== Galactose ==

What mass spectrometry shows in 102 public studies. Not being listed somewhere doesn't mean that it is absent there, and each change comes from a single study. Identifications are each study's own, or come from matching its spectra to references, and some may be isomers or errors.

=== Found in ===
feces (Mus musculus) — 8 studies
feces (Homo sapiens) — 5 studies
urine (Homo sapiens) — 3 studies
blood serum (Mus musculus) — 3 studies
leaf (Arabidopsis thaliana) — 2 studies
milk (Bos taurus) — 2 studies
cecal contents (Gallus gallus) — 2 studies
cecal contents (Mus musculus) — 2 studies
leaf (Nicotiana tabacum) — 2 studies
feces (Rattus norvegicus) — 2 studies
rhizosphere soil (microbial community) — 2 studies
salivary gland (Aedes aegypti) — 1 study
leaf (Agave americana) — 1 study
cultured cells (Alexandrium sp.) — 1 study
cultured cells (Amphidinium sp.) — 1 study
feces (Andrias davidianus) — 1 study
root (Arabidopsis thaliana) — 1 study
shoot (Arabidopsis thaliana) — 1 study
seedling (Arabidopsis thaliana) — 1 study
cell suspension culture (Arabidopsis thaliana) — 1 study
mycelium (Aspergillus fumigatus) — 1 study
grain (Avena sativa) — 1 study
whole larva (Bombyx mori) — 1 study
milk (Bos grunniens) — 1 study
colostrum (Bos taurus) — 1 study
mesophyll cells (Brassica napus) — 1 study
guard cells (Brassica napus) — 1 study
root (Brassica rapa) — 1 study
milk (Bubalus bubalis) — 1 study
milk (Camelus bactrianus) — 1 study
skin (Capra hircus) — 1 study
milk (Capra hircus) — 1 study
uterus (Capra hircus) — 1 study
cultured cells (Chaetoceros sp.) — 1 study
fruit pith (Citrus reticulata) — 1 study
needle (Cryptomeria fortunei) — 1 study
leaf (Cucumis sativus) — 1 study
intestinal contents (Cyprinus carpio) — 1 study
bulbil (Dioscorea polystachya) — 1 study
cultured cells (Ditylum sp.) — 1 study
third instar larva (Drosophila melanogaster) — 1 study
cultured cells (Dunaliella sp.) — 1 study
epidermis (Epinephelus fuscoguttatus x Epinephelus lanceolatus) — 1 study
milk (Equus asinus) — 1 study
blood plasma (Equus caballus) — 1 study
milk (Equus caballus) — 1 study
fruit peel (Garcinia mangostana) — 1 study
fruit flesh (Garcinia mangostana) — 1 study
root (Glycine max) — 1 study
fermented soybean (Glycine max) — 1 study
tempeh (Glycine max with Rhizopus sp.) — 1 study
root (Glycine soja) — 1 study
vagina (Homo sapiens) — 1 study
blood plasma (Homo sapiens) — 1 study
diabetic foot ulcer (Homo sapiens with Staphylococcus aureus) — 1 study
saliva (Homo sapiens) — 1 study
oropharynx (Homo sapiens) — 1 study
milk (Homo sapiens) — 1 study
flower (Kalanchoe fedtschenkoi) — 1 study
shoot tip (Kalanchoe fedtschenkoi) — 1 study
root tip (Kalanchoe fedtschenkoi) — 1 study
stem (Kalanchoe fedtschenkoi) — 1 study
leaf (Lolium perenne) — 1 study
shoot (Lotus japonicus) — 1 study
bud (Lycium barbarum) — 1 study
root (Medicago sativa) — 1 study
cultured cells (Microchloropsis gaditana) — 1 study
lung (Mus musculus) — 1 study
blood plasma (Mus musculus) — 1 study
brain (Mus musculus) — 1 study
intestine (Mus musculus) — 1 study
colon contents (Mus musculus) — 1 study
spleen (Mus musculus) — 1 study
spleen (Mus musculus with Vibrio parahaemolyticus) — 1 study
head kidney monocytes/macrophages (Oreochromis niloticus) — 1 study
leaf (Oryza sativa) — 1 study
seed (Oryza sativa) — 1 study
milk (Ovis aries) — 1 study
fruit (Panax ginseng) — 1 study
fibrous root (Panax notoginseng) — 1 study
leaf (Pisum sativum) — 1 study
xylem fibers (Populus tremula) — 1 study
xylem ray cells (Populus tremula) — 1 study
cultured cells (Prymnesium sp.) — 1 study
urine (Rattus norvegicus) — 1 study
lung (Rattus norvegicus) — 1 study
callus (Rhododendron bailiense) — 1 study
cultured cells (Staphylococcus aureus) — 1 study
cultured cells (Streptococcus pyogenes) — 1 study
milk (Sus scrofa) — 1 study
rhizosphere soil (microbial community with Nicotiana tabacum with Glycine max) — 1 study
forest soil (microbial community) — 1 study
rhizosphere (microbial community) — 1 study
rhizosphere (microbial community with Nicotiana tabacum) — 1 study
fermented soybean (microbial community with Glycine max) — 1 study
periphyton (microbial community) — 1 study
rhizosphere soil (microbial community with Arachis hypogaea) — 1 study
rhizosphere soil (microbial community with Glycine max) — 1 study
sediment porewater (microbial community) — 1 study

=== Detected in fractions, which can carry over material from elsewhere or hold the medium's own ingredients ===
seedling, exudate (Arabidopsis thaliana) — 1 study
leaf surface, surface wash (Arabidopsis thaliana) — 1 study
cultured cells, culture medium (Enterococcus faecium) — 1 study
cultured cells, culture medium (Lacticaseibacillus rhamnosus) — 1 study
proximal colon, mucus (Mus musculus) — 1 study
mid colon, mucus (Mus musculus) — 1 study
cultured cells, culture medium (Rhizopus microsporus) — 1 study
cultured cells, culture medium (Streptomyces sp. HU2014) — 1 study

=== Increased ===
stool of human infants vs stool of postpartum mothers | infants vs their mothers, 3 months postpartum | 1.7x (n=41)
feces of mice | antibiotic treatment vs none, both PRV-infected (2 dpi) | 1.6x (n=4)
feces of Collaborative Cross mice | 8 weeks after transfer to LBNL (LBNL chow) vs at UNC (UNC chow) | 1.8x (n=48)
colonic and rectal feces of neonatal Wistar rats | sodium butyrate vs saline for 2 weeks, both after hypoxic-ischemic brain damage | 1.8x (n=6)
leaves of field-grown Nicotiana tabacum cv. K326 plants | 40 vs 20 days after topping, field site LF | 1.5x (n=3)
mucus layer scraped from the mid colon of mice | 4-day antibiotics vs untreated, mid colon | 5.1x (n=8)
mucus layer scraped from the proximal colon of mice | 4-day antibiotics vs untreated, proximal colon | 1.7x (n=8)
roots of 4-week-old soil-grown Arabidopsis thaliana plants | 6 days of water withholding vs well watered, wild type | 4x (n=5)
roots of 4-week-old soil-grown Arabidopsis thaliana plants | 6 days of water withholding vs well watered, BRL3 overexpressor | 3.5x (n=4)
roots of 4-week-old soil-grown Arabidopsis thaliana plants | 6 days of water withholding vs well watered, bri1 bak1 brl1 brl3 quadruple mutant | 1.8x (n=5)
developing grains of field-grown rice (Oryza sativa) | 42 vs 28 days after flowering, cultivar Nipponbare | 1.8x (n=4)
developing grains of field-grown rice (Oryza sativa) | 42 vs 28 days after flowering, cultivar Qingfengai | 1.6x (n=4)
shoots of 4-week-old soil-grown Arabidopsis thaliana plants | 6 days of water withholding vs well watered, wild type | 5.1x (n=5)
shoots of 4-week-old soil-grown Arabidopsis thaliana plants | 6 days of water withholding vs well watered, BRL3 overexpressor | 3.2x (n=5)
shoots of 28-day-old soil-grown Lotus japonicus Gifu plants | 50 mM NaCl from germination vs no salt | 1.9x (n=7)
shoots of 28-day-old soil-grown Lotus japonicus Gifu plants | 75 mM NaCl from germination vs no salt | 1.6x (n=5)
human urine | chronic kidney disease vs healthy | 1.7x (n=9)

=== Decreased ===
bulbils of field-grown Tiegun yam (Dioscorea polystachya) | expansion stage (115 days) vs initiation stage (70 days) | 1.5x (n=6)
black soybeans during Sojae Semen Praeparatum fermentation | day 5 pre-fermentation vs day 0 steamed beans | 1.5x (n=3)
black soybeans during Sojae Semen Praeparatum fermentation | day 20 post-fermentation vs day 0 steamed beans | 1.9x (n=3)
groats of field-grown oat (Avena sativa) cultivars Balado, Gerald, Mascani and Tardis | 250 vs 0 kg N/ha applied nitrogen, ADAS Rosemaund 2014 | 1.9x (n=11)
periphyton biofilm grown on glass slides from river water in microcosms | 10 µg/L diuron (1 h) vs no acute diuron, communities grown with 4 µg/L diuron | 6.1x (n=6)
periphyton biofilm grown on glass slides from river water in microcosms | 100 µg/L diuron (1 h) vs no acute diuron, communities grown with 4 µg/L diuron | 4.9x (n=5)
developing grains of field-grown rice (Oryza sativa) | 14 vs 7 days after flowering, cultivar 9311 | 10x (n=4)
tempe made from Glycine max soybeans fermented with a Rhizopus starter | sonication 15 min at 20 °C vs no sonication | 2x (n=3)
tempe made from Glycine max soybeans fermented with a Rhizopus starter | sonication 45 min at 20 °C vs no sonication | 1.9x (n=3)

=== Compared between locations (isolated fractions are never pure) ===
Kalanchoe fedtschenkoi | root tip vs mature leaf | 20x higher (n=3)
Kalanchoe fedtschenkoi | stem vs mature leaf | 6.9x higher (n=3)